**Plasma oxylipins after 72 hours of CRRT in non-survivors versus survivors of sepsis-associated AKI (Homo sapiens)**

Plasma was sampled from adults with sepsis-associated acute kidney injury after 72 hours of continuous veno-venous hemofiltration with citrate anticoagulation. Patients who died in intensive care are compared with those who survived. The targeted panel covers cytochrome P450 epoxides (EETs, EpOMEs) and their diols, lipoxygenase products such as HEPEs made from EPA, and prostanoid metabolites.

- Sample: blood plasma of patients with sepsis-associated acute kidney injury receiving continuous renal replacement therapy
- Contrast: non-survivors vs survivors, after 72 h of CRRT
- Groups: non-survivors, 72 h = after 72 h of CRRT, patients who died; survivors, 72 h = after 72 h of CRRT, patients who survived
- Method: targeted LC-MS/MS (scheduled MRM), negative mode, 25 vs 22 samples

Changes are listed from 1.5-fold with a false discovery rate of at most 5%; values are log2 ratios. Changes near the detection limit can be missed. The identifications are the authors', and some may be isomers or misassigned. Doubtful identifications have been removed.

Of 32 compounds tested, 4 were higher and 5 lower in “non-survivors, 72 h” than in “survivors, 72 h”.

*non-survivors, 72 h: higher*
{"molecule": "6-keto-Prostaglandin F1alpha", "log2 fold change": "+2.1", "consistent replicates": "25/25"}
{"molecule": "EPA", "log2 fold change": "+1.8", "consistent replicates": "25/25"}
{"molecule": "12-HEPE", "log2 fold change": "+1.4", "consistent replicates": "25/25"}
{"molecule": "19,20-DiHDPA", "log2 fold change": "+1.0", "consistent replicates": "20/25"}

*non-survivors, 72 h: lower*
{"name": "12,13-EpOME", "log2 fold change": -4.7, "consistent replicates": "25/25"}
{"name": "9,10-EpOME", "log2 fold change": -3.0, "consistent replicates": "25/25"}
{"name": "11,12-EET", "log2 fold change": -2.8, "consistent replicates": "25/25"}
{"name": "14,15-EET", "log2 fold change": -2.8, "consistent replicates": "25/25"}
{"name": "12,13-DiHOME", "log2 fold change": -0.6, "consistent replicates": "24/25"}

Both EpOMEs, 11,12-EET and 14,15-EET are much lower in non-survivors at this time point, and 12,13-EpOME shows the widest gap. Non-survivors instead carry more EPA, 12-HEPE, 19,20-DiHDPA and the prostacyclin metabolite 6-keto-PGF1α.